**Pro-Gln**

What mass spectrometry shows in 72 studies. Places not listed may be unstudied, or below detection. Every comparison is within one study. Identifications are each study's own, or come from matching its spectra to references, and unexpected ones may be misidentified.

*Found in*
- feces (Mus musculus); 13 studies
- liver (Mus musculus); 4 studies
- colon contents (Mus musculus); 3 studies
- intestinal contents (Mus musculus); 3 studies
- feces (Homo sapiens); 2 studies
- cecal contents (Mus musculus); 2 studies
- cultured cells (Staphylococcus aureus); 2 studies
- intestinal contents (Acrossocheilus fasciatus); 1 study
- salivary gland (Aedes aegypti); 1 study
- whole body (Anopheles coluzzii with Plasmodium falciparum); 1 study
- polyp (Aurelia coerulea); 1 study
- polyp (Aurelia coerulea with Bacillus paramycoides); 1 study
- midgut (Bombyx mori); 1 study
- rumen fluid (Bos taurus); 1 study
- hindgut (Cyprinus carpio); 1 study
- hindgut (Cyprinus carpio with Aeromonas hydrophila); 1 study
- larva (Danio rerio); 1 study
- head (Drosophila melanogaster); 1 study
- biofilm (Enterococcus faecalis); 1 study
- cecal contents (Gallus gallus); 1 study
- cecum (Gallus gallus); 1 study
- jejunal contents (Gallus gallus); 1 study
- cultured cells (Helicobacter pylori); 1 study
- liver (Homo sapiens); 1 study
- HL-60 cells (Homo sapiens); 1 study
- vagina (Homo sapiens); 1 study
- blood plasma (Homo sapiens); 1 study
- saliva (Homo sapiens); 1 study
- intestinal contents (Micropterus salmoides); 1 study
- colon (Mus musculus); 1 study
- feces (Mus musculus with Rhizopus microsporus); 1 study
- hepatocellular carcinoma (Mus musculus); 1 study
- 4T1 tumor (Mus musculus); 1 study
- left ventricle (Mus musculus); 1 study
- colorectal tumor (Mus musculus); 1 study
- intestinal contents (Mus musculus with Escherichia coli); 1 study
- RAW264.7 cells (Mus musculus); 1 study
- longissimus dorsi muscle (Ovis aries); 1 study
- feces (Ovis aries); 1 study
- gill (Penaeus vannamei); 1 study
- mycelium (Penicillium italicum); 1 study
- blood serum (Rattus norvegicus); 1 study
- cultured cells (Salmonella enterica); 1 study
- liver (Silurus meridionalis); 1 study
- sausage (Sus scrofa); 1 study

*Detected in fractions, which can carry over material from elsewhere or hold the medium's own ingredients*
- cultured cells, culture medium (Akkermansia muciniphila); 1 study
- cell suspension culture, soluble fraction (Arabidopsis thaliana); 1 study
- cultured cells, culture medium (Bacillus sp. HC-1); 1 study
- cultured cells, culture medium (Enterococcus faecium); 1 study
- cultured cells, culture medium (Gordonia sp. HAEJ-1); 1 study
- urine, extracellular vesicles (Homo sapiens); 1 study
- Caco-2 cells, culture medium (Homo sapiens); 1 study
- cultured cells, culture medium (Lacticaseibacillus rhamnosus); 1 study
- cultured cells, culture medium (Leucobacter sp. HA-1 with Bacillus sp. HC-1); 1 study
- cultured cells, culture medium (Leucobacter sp. HA-1 with Gordonia sp. HAEJ-1); 1 study
- cultured cells, culture medium (Limosilactobacillus fermentum); 1 study
- cultured cells, culture medium (Saccharomyces cerevisiae); 1 study
- cultured cells, culture medium (Saccharomyces cerevisiae with Weissella confusa); 1 study
- cultured cells, culture medium (Streptomyces sp. HU2014); 1 study
- cultured cells, culture medium (Weissella confusa); 1 study

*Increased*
- serum of Sprague-Dawley rats; high-fat diet vs normal chow diet: 1.7x (n=6)
- Staphylococcus aureus Newman cells grown 12 h in TSB; citZ deletion vs none, both in citB transposon mutant: 1.8x (n=6)
- Staphylococcus aureus Newman cells grown 12 h in TSB; ccpE deletion vs none, both in citB transposon mutant: 1.8x (n=6)
- Salmonella enterica serovar Typhimurium CICC21484 cells grown in LB to exponential phase; sarafloxacin-resistant vs susceptible strain evolved from the same parent: 2x (n=6)
- liver of C57BL/6J mice; Ace2 knockout vs wild type: 2.6x (n=5)

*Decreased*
- feces of mice; high-fat diet vs control diet: 1.7x (n=3)